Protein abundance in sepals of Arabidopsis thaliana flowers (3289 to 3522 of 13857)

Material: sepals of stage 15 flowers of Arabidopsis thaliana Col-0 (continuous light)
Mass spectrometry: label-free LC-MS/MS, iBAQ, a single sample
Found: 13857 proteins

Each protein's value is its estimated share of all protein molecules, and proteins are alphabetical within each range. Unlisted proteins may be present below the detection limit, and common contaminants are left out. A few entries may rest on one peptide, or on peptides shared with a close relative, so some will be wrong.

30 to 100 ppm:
{"Gene": "5FCL", "Accession": "Q8L539", "Protein": "5-formyltetrahydrofolate cyclo-ligase, mitochondrial"}
{"Gene": "AAE1", "Accession": "F4HUK6", "Protein": "Butanoate--CoA ligase AAE1"}
{"Gene": "AAPT1", "Accession": "O82567", "Protein": "Choline/ethanolaminephosphotransferase 1"}
{"Gene": "ABCC4", "Accession": "Q7DM58", "Protein": "ABC transporter C family member 4"}
{"Gene": "AGD12", "Accession": "Q9FVJ3", "Protein": "ADP-ribosylation factor GTPase-activating protein AGD12"}
{"Gene": "AGO4", "Accession": "Q9ZVD5", "Protein": "Protein argonaute 4"}
{"Gene": "AIG2LD", "Accession": "A8MRP2", "Protein": "AIG2-like protein D"}
{"Gene": "ALY3", "Accession": "Q94EH8", "Protein": "THO complex subunit 4C"}
{"Gene": "ARAC5", "Accession": "Q38937", "Protein": "Rac-like GTP-binding protein ARAC5"}
{"Gene": "ARAC6", "Accession": "Q9SBJ6", "Protein": "Rac-like GTP-binding protein ARAC6"}
{"Gene": "At1g08370", "Accession": "Q9SJF3", "Protein": "mRNA-decapping enzyme-like protein"}
{"Gene": "At1g09150", "Accession": "AT1G09150", "Protein": "(thale cress) hypothetical protein"}
{"Gene": "At1g10310", "Accession": "Q9SY73", "Protein": "NADPH-dependent pterin aldehyde reductase"}
{"Gene": "At1g12800", "Accession": "AT1G12800", "Protein": "Uncharacterized protein At1g12800"}
{"Gene": "At1g17220", "Accession": "Q9SHI1", "Protein": "Translation initiation factor IF-2, chloroplastic"}
{"Gene": "At1g23100", "Accession": "AT1G23100", "Protein": "Protein groES"}
{"Gene": "At1g25510", "Accession": "AT1G25510", "Protein": "Eukaryotic aspartyl protease family protein"}
{"Gene": "At1g28580", "Accession": "Q9FXJ2", "Protein": "GDSL esterase/lipase At1g28580"}
{"Gene": "At1g29660", "Accession": "Q9C7N5", "Protein": "GDSL esterase/lipase At1g29660"}
{"Gene": "At1g29700", "Accession": "AT1G29700", "Protein": "(thale cress) hypothetical protein"}
{"Gene": "AT1G36390", "Accession": "AT1G36390", "Protein": ""}
{"Gene": "At1g43690", "Accession": "AT1G43690", "Protein": "Uncharacterized protein At1g43690"}
{"Gene": "At1g56700", "Accession": "AT1G56700", "Protein": "Peptidase C15, pyroglutamyl peptidase I-like protein"}
{"Gene": "At1g63610", "Accession": "AT1G63610", "Protein": "Uncharacterized protein"}
{"Gene": "At1g65020", "Accession": "AT1G65020", "Protein": "At1g65020"}
{"Gene": "At1g66680", "Accession": "AT1G66680", "Protein": "AR401"}
{"Gene": "At1g67680", "Accession": "AT1G67680", "Protein": "Signal recognition particle subunit SRP72"}
{"Gene": "At1g69340", "Accession": "AT1G69340", "Protein": "(thale cress) hypothetical protein"}
{"Gene": "At1g71240", "Accession": "AT1G71240", "Protein": "Chromosome-partitioning protein, putative (DUF639)"}
{"Gene": "At1g75170", "Accession": "AT1G75170", "Protein": "Sec14p-like phosphatidylinositol transfer family protein"}
{"Gene": "At1g76810", "Accession": "AT1G76810", "Protein": "Translation initiation factor IF-2 like protein"}
{"Gene": "At1g79990", "Accession": "Q9CAA0", "Protein": "Coatomer subunit beta'-1"}
{"Gene": "At2g17972", "Accession": "AT2G17972", "Protein": "Expressed protein"}
{"Gene": "At2g20930", "Accession": "AT2G20930", "Protein": "AT2G20930 protein"}
{"Gene": "At2g23390", "Accession": "AT2G23390", "Protein": "Uncharacterized protein"}
{"Gene": "At2g25950", "Accession": "AT2G25950", "Protein": "PITH domain protein (DUF1000)"}
{"Gene": "AT2G30000", "Accession": "AT2G30000", "Protein": ""}
{"Gene": "At2g32170", "Accession": "AT2G32170", "Protein": "Uncharacterized protein At2g32170"}
{"Gene": "At2g34560", "Accession": "AT2G34560", "Protein": "(thale cress) hypothetical protein"}
{"Gene": "At2g37540", "Accession": "AT2G37540", "Protein": "NAD(P)-binding Rossmann-fold superfamily protein"}
{"Gene": "At2g37690", "Accession": "AT2G37690", "Protein": "phosphoribosylaminoimidazole carboxylase"}
{"Gene": "At2g44760", "Accession": "AT2G44760", "Protein": "Dihydroorotate dehydrogenase (DUF3598)"}
{"Gene": "AT2G47960", "Accession": "AT2G47960", "Protein": ""}
{"Gene": "At3g02740", "Accession": "AT3G02740", "Protein": "Peptidase A1 domain-containing protein"}
{"Gene": "At3g05625", "Accession": "AT3G05625", "Protein": "At3g05625"}
{"Gene": "At3g07320", "Accession": "AT3G07320", "Protein": "glucan endo-1,3-beta-D-glucosidase"}
{"Gene": "At3g15280", "Accession": "AT3G15280", "Protein": "(thale cress) hypothetical protein"}
{"Gene": "At3g16190", "Accession": "Q93Z51", "Protein": "Probable inactive nicotinamidase At3g16190"}
{"Gene": "At3g19000", "Accession": "AT3G19000", "Protein": "2-oxoglutarate (2OG) and Fe(II)-dependent oxygenase superfamily protein"}
{"Gene": "At3g21600", "Accession": "AT3G21600", "Protein": "Senescence/dehydration-associated protein-like protein"}
{"Gene": "At3g23325", "Accession": "Q9LW64", "Protein": "Uncharacterized protein At3g23325"}
{"Gene": "At3g24190", "Accession": "AT3G24190", "Protein": "AT3g24190/MUJ8_17"}
{"Gene": "At3g25150", "Accession": "AT3G25150", "Protein": "AT3g25150/MJL12_9"}
{"Gene": "At3g27930", "Accession": "AT3G27930", "Protein": "Beta-galactosidase"}
{"Gene": "At3g45770", "Accession": "Q8LCU7", "Protein": "Enoyl-[acyl-carrier-protein] reductase, mitochondrial"}
{"Gene": "At3g51070", "Accession": "Q9SD39", "Protein": "Probable methyltransferase PMT27"}
{"Gene": "At3g59980", "Accession": "AT3G59980", "Protein": "(thale cress) hypothetical protein"}
{"Gene": "At3g61080", "Accession": "Q9LEW8", "Protein": "Protein-ribulosamine 3-kinase, chloroplastic"}
{"Gene": "AT3G61980", "Accession": "AT3G61980", "Protein": ""}
{"Gene": "At3g62310", "Accession": "Q9LZQ9", "Protein": "Probable pre-mRNA-splicing factor ATP-dependent RNA helicase DEAH2"}
{"Gene": "At4g13710", "Accession": "Q944R1", "Protein": "Probable pectate lyase 15"}
{"Gene": "At4g17085", "Accession": "AT4G17085", "Protein": "Membrane lipoprotein"}
{"Gene": "AT4G23820", "Accession": "AT4G23820", "Protein": ""}
{"Gene": "At4g26620", "Accession": "AT4G26620", "Protein": "Sucrase-like protein"}
{"Gene": "At4g27020", "Accession": "AT4G27020", "Protein": "AT4g27020/F10M23_360"}
{"Gene": "At4g28740", "Accession": "AT4G28740", "Protein": "LOW PSII ACCUMULATION-like protein"}
{"Gene": "At4g35850", "Accession": "Q8VYR5", "Protein": "Pentatricopeptide repeat-containing protein At4g35850, mitochondrial"}
{"Gene": "At4g39680", "Accession": "AT4G39680", "Protein": "SAP domain-containing protein"}
{"Gene": "At5g02570", "Accession": "Q9LZ45", "Protein": "Histone H2B.9"}
{"Gene": "At5g07910", "Accession": "AT5G07910", "Protein": "Leucine-rich repeat (LRR) family protein"}
{"Gene": "AT5G08570", "Accession": "AT5G08570", "Protein": ""}
{"Gene": "At5g08650", "Accession": "Q9FNM5", "Protein": "Translation factor GUF1 homolog, chloroplastic"}
{"Gene": "At5g11580", "Accession": "AT5G11580", "Protein": "Regulator of chromosome condensation (RCC1) family protein"}
{"Gene": "At5g13140", "Accession": "AT5G13140", "Protein": "Pollen Ole e 1 allergen and extensin family protein"}
{"Gene": "AT5G17070", "Accession": "AT5G17070", "Protein": ""}
{"Gene": "At5g19485", "Accession": "AT5G19485", "Protein": "Translation initiation factor eIF2B subunit gamma"}
{"Gene": "At5g20140", "Accession": "AT5G20140", "Protein": "(thale cress) hypothetical protein"}
{"Gene": "At5g24690", "Accession": "AT5G24690", "Protein": "Uncharacterized protein At5g24690"}
{"Gene": "At5g24810", "Accession": "AT5G24810", "Protein": "ABC1 family protein"}
{"Gene": "At5g27390", "Accession": "AT5G27390", "Protein": "PsbP C-terminal domain-containing protein"}
{"Gene": "At5g35970", "Accession": "AT5G35970", "Protein": "AT5G35970 protein"}
{"Gene": "At5g37475", "Accession": "AT5G37475", "Protein": "Eukaryotic translation initiation factor 3 subunit J"}
{"Gene": "AT5G48140", "Accession": "AT5G48140", "Protein": ""}
{"Gene": "AT5G51400", "Accession": "AT5G51400", "Protein": ""}
{"Gene": "At5g59730", "Accession": "AT5G59730", "Protein": "Exocyst subunit Exo70 family protein"}
{"Gene": "At5g64816", "Accession": "Q8L8Q8", "Protein": "Uncharacterized protein At5g64816"}
{"Gene": "At5g66090", "Accession": "AT5G66090", "Protein": "Cell wall integrity/stress response component"}
{"Gene": "At5g66290", "Accession": "AT5G66290", "Protein": "BLOC-1-related complex subunit 5"}
{"Gene": "ATEXO70D2", "Accession": "AT1G54090", "Protein": ""}
{"Gene": "ATG18A", "Accession": "Q93VB2", "Protein": "Autophagy-related protein 18a"}
{"Gene": "AUX1", "Accession": "Q96247", "Protein": "Auxin transporter protein 1"}
{"Gene": "BG2", "Accession": "P33157", "Protein": "Glucan endo-1,3-beta-glucosidase, acidic isoform"}
{"Gene": "BGAL15", "Accession": "Q9C6W4", "Protein": "Beta-galactosidase 15"}
{"Gene": "BGLU16", "Accession": "Q9M1D0", "Protein": "Beta-glucosidase 16"}
{"Gene": "BGLU31", "Accession": "Q9FLU9", "Protein": "Beta-glucosidase 31"}
{"Gene": "BXL3", "Accession": "Q9LXD6", "Protein": "Beta-D-xylosidase 3"}
{"Gene": "CALS9", "Accession": "Q9SFU6", "Protein": "Callose synthase 9"}
{"Gene": "CBF5", "Accession": "Q9LD90", "Protein": "H/ACA ribonucleoprotein complex subunit 4"}
{"Gene": "CDKA-1", "Accession": "P24100", "Protein": "Cyclin-dependent kinase A-1"}
{"Gene": "CER1", "Accession": "F4HVY0", "Protein": "Very-long-chain aldehyde decarbonylase CER1"}
{"Gene": "CHLG", "Accession": "Q38833", "Protein": "Chlorophyll synthase, chloroplastic"}
{"Gene": "CHMP1B", "Accession": "Q9SSM4", "Protein": "ESCRT-related protein CHMP1B"}
{"Gene": "CHUP1", "Accession": "Q9LI74", "Protein": "Protein CHUP1, chloroplastic"}
{"Gene": "CKA2", "Accession": "Q08466", "Protein": "Casein kinase II subunit alpha-2"}
{"Gene": "CLC-C", "Accession": "Q96282", "Protein": "Chloride channel protein CLC-c"}
{"Gene": "CPP1", "Accession": "Q9FN50", "Protein": "Protein CHAPERONE-LIKE PROTEIN OF POR1, chloroplastic"}
{"Gene": "CRWN4", "Accession": "Q9FLH0", "Protein": "Protein CROWDED NUCLEI 4"}
{"Gene": "CSP3", "Accession": "Q94C69", "Protein": "Cold shock domain-containing protein 3"}
{"Gene": "DGAT2", "Accession": "Q9ASU1", "Protein": "Diacylglycerol O-acyltransferase 2"}
{"Gene": "DGK7", "Accession": "F4JQ95", "Protein": "Diacylglycerol kinase 7"}
{"Gene": "DRMH1", "Accession": "P93017", "Protein": "Dormancy-associated protein homolog 1"}
{"Gene": "DTX35", "Accession": "F4JTB3", "Protein": "Protein DETOXIFICATION 35"}
{"Gene": "EFTS", "Accession": "Q5XF75", "Protein": "Elongation factor Ts, mitochondrial"}
{"Gene": "EHD1", "Accession": "Q94CF0", "Protein": "EH domain-containing protein 1"}
{"Gene": "EIF2A", "Accession": "Q9FE78", "Protein": "Eukaryotic translation initiation factor 2 subunit alpha"}
{"Gene": "ELI5", "Accession": "Q8RY79", "Protein": "Phenylacetaldehyde synthase"}
{"Gene": "ENDO1", "Accession": "Q9SXA6", "Protein": "Endonuclease 1"}
{"Gene": "EP3", "Accession": "Q9M2U5", "Protein": "Endochitinase EP3"}
{"Gene": "ERABP1", "Accession": "P33487", "Protein": "Auxin-binding protein 1"}
{"Gene": "ERD3", "Accession": "Q94II3", "Protein": "Probable methyltransferase PMT21"}
{"Gene": "EXO70A1", "Accession": "Q9LZD3", "Protein": "Exocyst complex component EXO70A1"}
{"Gene": "EXPA3", "Accession": "O80932", "Protein": "Expansin-A3"}
{"Gene": "FACE1", "Accession": "Q8RX88", "Protein": "CAAX prenyl protease 1 homolog"}
{"Gene": "FTSH4", "Accession": "O80983", "Protein": "ATP-dependent zinc metalloprotease FTSH 4, mitochondrial"}
{"Gene": "GAMMACAL2", "Accession": "Q9SMN1", "Protein": "Gamma carbonic anhydrase-like 2, mitochondrial"}
{"Gene": "GC6", "Accession": "B0F9L4", "Protein": "Golgin candidate 6"}
{"Gene": "GDPDL6", "Accession": "Q9FGT9", "Protein": "Glycerophosphodiester phosphodiesterase GDPDL6"}
{"Gene": "GET3D", "Accession": "Q6DYE4", "Protein": "ATPase GET3D, chloroplastic"}
{"Gene": "GHS1", "Accession": "AT3G27160", "Protein": ""}
{"Gene": "GID8", "Accession": "Q84WK5", "Protein": "Protein GID8 homolog"}
{"Gene": "GPP2", "Accession": "Q8VZP1", "Protein": "(DL)-glycerol-3-phosphatase 2"}
{"Gene": "HCF101", "Accession": "Q6STH5", "Protein": "Fe-S cluster assembly factor HCF101, chloroplastic"}
{"Gene": "HEMA2", "Accession": "P49294", "Protein": "Glutamyl-tRNA reductase 2, chloroplastic"}
{"Gene": "HMGB5", "Accession": "O49597", "Protein": "High mobility group B protein 5"}
{"Gene": "HSP70-15", "Accession": "F4HQD4", "Protein": "Heat shock 70 kDa protein 15"}
{"Gene": "HSP90-1", "Accession": "P27323", "Protein": "Heat shock protein 90-1"}
{"Gene": "IF3-2", "Accession": "O82234", "Protein": "Translation initiation factor IF3-2, chloroplastic"}
{"Gene": "ILL1", "Accession": "P54969", "Protein": "IAA-amino acid hydrolase ILR1-like 1"}
{"Gene": "KING1", "Accession": "Q8LBB2", "Protein": "SNF1-related protein kinase regulatory subunit gamma-1"}
{"Gene": "LCAT1", "Accession": "Q9FZI8", "Protein": "Lecithin-cholesterol acyltransferase-like 1"}
{"Gene": "LCB1", "Accession": "Q94IB8", "Protein": "Long chain base biosynthesis protein 1"}
{"Gene": "MAP1A", "Accession": "Q9SLN5", "Protein": "Methionine aminopeptidase 1A"}
{"Gene": "MEX1", "Accession": "Q9LF50", "Protein": "Maltose excess protein 1, chloroplastic"}
{"Gene": "MGD1", "Accession": "O81770", "Protein": "Monogalactosyldiacylglycerol synthase 1, chloroplastic"}
{"Gene": "MPK12", "Accession": "Q8GYQ5", "Protein": "Mitogen-activated protein kinase 12"}
{"Gene": "MSI2", "Accession": "O22468", "Protein": "WD-40 repeat-containing protein MSI2"}
{"Gene": "MUCI21", "Accession": "Q9SS43", "Protein": "Xylan glycosyltransferase MUCI21"}
{"Gene": "NADP-ME4", "Accession": "Q9CA83", "Protein": "NADP-dependent malic enzyme 4, chloroplastic"}
{"Gene": "NANA", "Accession": "Q9LTW4", "Protein": "Aspartic proteinase NANA, chloroplast"}
{"Gene": "NIA2", "Accession": "P11035", "Protein": "Nitrate reductase [NADH] 2"}
{"Gene": "NMT3", "Accession": "Q9C6B9", "Protein": "Phosphoethanolamine N-methyltransferase 3"}
{"Gene": "NPF8.1", "Accession": "Q9M390", "Protein": "Protein NRT1/ PTR FAMILY 8.1"}
{"Gene": "NSP4", "Accession": "O04316", "Protein": "Thiohydroximate-O-sulfate sulfur/sulfate-lyase (nitrile-forming) NSP4"}
{"Gene": "NUDT1", "Accession": "Q9CA40", "Protein": "Nudix hydrolase 1"}
{"Gene": "NUP98A", "Accession": "Q8RY25", "Protein": "Nuclear pore complex protein NUP98A"}
{"Gene": "OPT3", "Accession": "O23482", "Protein": "Oligopeptide transporter 3"}
{"Gene": "P4H2", "Accession": "F4JAU3", "Protein": "Prolyl 4-hydroxylase 2"}
{"Gene": "PBL36", "Accession": "F4J0D2", "Protein": "Serine/threonine-protein kinase PBL36"}
{"Gene": "PDIL5-4", "Accession": "Q9T042", "Protein": "Protein disulfide-isomerase 5-4"}
{"Gene": "PES2", "Accession": "Q9LW26", "Protein": "Phytyl ester synthase 2, chloroplastic"}
{"Gene": "PFD6", "Accession": "Q2HIK4", "Protein": "Prefoldin subunit 6"}
{"Gene": "PKP3", "Accession": "Q93Z53", "Protein": "Plastidial pyruvate kinase 3, chloroplastic"}
{"Gene": "PLIM2A", "Accession": "O80839", "Protein": "LIM domain-containing protein PLIM2a"}
{"Gene": "PP2AB2", "Accession": "Q39247", "Protein": "Serine/threonine protein phosphatase 2A 55 kDa regulatory subunit B beta isoform"}
{"Gene": "PPH", "Accession": "Q9FFZ1", "Protein": "Pheophytinase, chloroplastic"}
{"Gene": "PRFB1", "Accession": "Q9LVY0", "Protein": "Peptide chain release factor PrfB1, chloroplastic"}
{"Gene": "RABE1D", "Accession": "Q9LZD4", "Protein": "Ras-related protein RABE1d"}
{"Gene": "RAF1.2", "Accession": "Q9SR19", "Protein": "Rubisco accumulation factor 1.2, chloroplastic"}
{"Gene": "RALF23", "Accession": "Q9LUS7", "Protein": "Rapid alkalinization factor 23"}
{"Gene": "RANGAP2", "Accession": "Q9M651", "Protein": "RAN GTPase-activating protein 2"}
{"Gene": "REC1", "Accession": "F4HS99", "Protein": "Protein REDUCED CHLOROPLAST COVERAGE 1"}
{"Gene": "REC2", "Accession": "F4JKH6", "Protein": "Protein REDUCED CHLOROPLAST COVERAGE 2"}
{"Gene": "REM19", "Accession": "Q9XIB5", "Protein": "B3 domain-containing protein REM19"}
{"Gene": "RGGA", "Accession": "O23523", "Protein": "RGG repeats nuclear RNA binding protein A"}
{"Gene": "RH37", "Accession": "Q84W89", "Protein": "DEAD-box ATP-dependent RNA helicase 37"}
{"Gene": "RPL19B", "Accession": "Q9LUQ6", "Protein": "Large ribosomal subunit protein eL19z"}
{"Gene": "RPP0C", "Accession": "P57691", "Protein": "Large ribosomal subunit protein uL10x"}
{"Gene": "RPP1C", "Accession": "Q8LEQ0", "Protein": "Large ribosomal subunit protein P1y"}
{"Gene": "RPS19", "Accession": "P39697", "Protein": "Small ribosomal subunit protein uS19m"}
{"Gene": "RPS21B", "Accession": "Q9M337", "Protein": "Small ribosomal subunit protein eS21z"}
{"Gene": "RPS3C", "Accession": "Q9FJA6", "Protein": "Small ribosomal subunit protein uS3x"}
{"Gene": "SCAMP3", "Accession": "Q9M5P2", "Protein": "Secretory carrier-associated membrane protein 3"}
{"Gene": "SDHAF2", "Accession": "Q9FI44", "Protein": "Succinate dehydrogenase assembly factor 2, mitochondrial"}
{"Gene": "SEC8", "Accession": "Q93YU5", "Protein": "Exocyst complex component SEC8"}
{"Gene": "SEOB", "Accession": "Q9SS87", "Protein": "Protein SIEVE ELEMENT OCCLUSION B"}
{"Gene": "STP1", "Accession": "P23586", "Protein": "Sugar transport protein 1"}
{"Gene": "STT3B", "Accession": "Q9FX21", "Protein": "Dolichyl-diphosphooligosaccharide--protein glycosyltransferase subunit STT3B"}
{"Gene": "SULTR3;3", "Accession": "Q9SXS2", "Protein": "Probable sulfate transporter 3.3"}
{"Gene": "SUN1", "Accession": "Q9FF75", "Protein": "SUN domain-containing protein 1"}
{"Gene": "TBL39", "Accession": "Q9SIN2", "Protein": "Protein trichome birefringence-like 39"}
{"Gene": "TH2", "Accession": "F4KFT7", "Protein": "Bifunctional TH2 protein, mitochondrial"}
{"Gene": "TIC22L", "Accession": "F4J469", "Protein": "Protein TIC 22-like, chloroplastic"}
{"Gene": "TIM17-2", "Accession": "Q9SP35", "Protein": "Mitochondrial import inner membrane translocase subunit TIM17-2"}
{"Gene": "TMN11", "Accession": "Q9FYQ8", "Protein": "Transmembrane 9 superfamily member 11"}
{"Gene": "TOM20-3", "Accession": "P82874", "Protein": "Mitochondrial import receptor subunit TOM20-3"}
{"Gene": "TOM6", "Accession": "Q9XIA7", "Protein": "Mitochondrial import receptor subunit TOM6 homolog"}
{"Gene": "TOPP1", "Accession": "P30366", "Protein": "Serine/threonine-protein phosphatase PP1 isozyme 1"}
{"Gene": "TRE1", "Accession": "Q9SU50", "Protein": "Trehalase"}
{"Gene": "TRX9", "Accession": "Q9C9Y6", "Protein": "Thioredoxin H9"}
{"Gene": "TUBA1", "Accession": "P11139", "Protein": "Tubulin alpha-1 chain"}
{"Gene": "UGD4", "Accession": "Q9FM01", "Protein": "UDP-glucose 6-dehydrogenase 4"}
{"Gene": "UGT78D1", "Accession": "Q9S9P6", "Protein": "Flavonol-3-O-rhamnosyltransferase"}
{"Gene": "VAMP714", "Accession": "Q9FMR5", "Protein": "Vesicle-associated membrane protein 714"}
{"Gene": "VPS11", "Accession": "Q9SJ40", "Protein": "Vacuolar protein-sorting-associated protein 11 homolog"}
{"Gene": "WAV2", "Accession": "Q8RXP6", "Protein": "Alpha/beta hydrolase domain-containing protein WAV2"}

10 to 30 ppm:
{"Gene": "At1g01210", "Accession": "AT1G01210", "Protein": "DNA-directed RNA polymerase subunit"}
{"Gene": "At1g05270", "Accession": "AT1G05270", "Protein": "(thale cress) hypothetical protein"}
{"Gene": "At1g27530", "Accession": "Q9SXC8", "Protein": "Ubiquitin-fold modifier-conjugating enzyme 1"}
{"Gene": "At1g51730", "Accession": "AT1G51730", "Protein": "Ubiquitin-conjugating enzyme family protein"}
{"Gene": "At1g51840", "Accession": "AT1G51840", "Protein": "Malectin-like domain-containing protein"}
{"Gene": "At1g54220", "Accession": "Q5M729", "Protein": "Dihydrolipoyllysine-residue acetyltransferase component 3 of pyruvate dehydrogenase complex, mitochondrial"}
{"Gene": "At1g72960", "Accession": "Q9SSN0", "Protein": "Protein ROOT HAIR DEFECTIVE 3 homolog 1"}
{"Gene": "At3g03920", "Accession": "Q8VZT0", "Protein": "Putative H/ACA ribonucleoprotein complex subunit 1-like protein 1"}
{"Gene": "At5g48335", "Accession": "AT5G48335", "Protein": "At5g48335"}
{"Gene": "At5g62840", "Accession": "AT5G62840", "Protein": "Phosphoglycerate mutase family protein"}
{"Gene": "AXR4", "Accession": "Q9FZ33", "Protein": "Protein AUXIN RESPONSE 4"}
{"Gene": "CDC25", "Accession": "Q8GY31", "Protein": "Dual specificity phosphatase Cdc25"}
{"Gene": "FREE1", "Accession": "Q9ASS2", "Protein": "Protein FREE1"}
{"Gene": "GAE6", "Accession": "Q9LIS3", "Protein": "UDP-glucuronate 4-epimerase 6"}
{"Gene": "HSP70-16", "Accession": "Q9SAB1", "Protein": "Heat shock 70 kDa protein 16"}
{"Gene": "KIN10", "Accession": "Q38997", "Protein": "SNF1-related protein kinase catalytic subunit alpha KIN10"}
{"Gene": "NCBP", "Accession": "Q9FK59", "Protein": "Eukaryotic translation initiation factor NCBP"}
{"Gene": "NMAT2", "Accession": "Q9FJR9", "Protein": "Nuclear intron maturase 2, mitochondrial"}
{"Gene": "PMRT15", "Accession": "Q8GWT4", "Protein": "Protein arginine N-methyltransferase 1.5"}
{"Gene": "PUX10", "Accession": "Q9M0N1", "Protein": "Plant UBX domain-containing protein 10"}
{"Gene": "PVA21", "Accession": "Q9LVU1", "Protein": "Vesicle-associated protein 2-1"}
{"Gene": "RLPH2", "Accession": "Q9SR62", "Protein": "Tyrosine-protein phosphatase RLPH2"}
{"Gene": "RPL31B", "Accession": "Q9STR1", "Protein": "Large ribosomal subunit protein eL31y"}
{"Gene": "RPL35D", "Accession": "Q9LZ41", "Protein": "Large ribosomal subunit protein uL29w"}
{"Gene": "SEP1", "Accession": "P29382", "Protein": "Developmental protein SEPALLATA 1"}
{"Gene": "THIM", "Accession": "Q9LIQ4", "Protein": "Hydroxyethylthiazole kinase"}
{"Gene": "TMN8", "Accession": "F4KIB2", "Protein": "Transmembrane 9 superfamily member 8"}
{"Gene": "VTI11", "Accession": "Q9SEL6", "Protein": "Vesicle transport v-SNARE 11"}
{"Gene": "XK1", "Accession": "Q8L794", "Protein": "D-ribulose kinase"}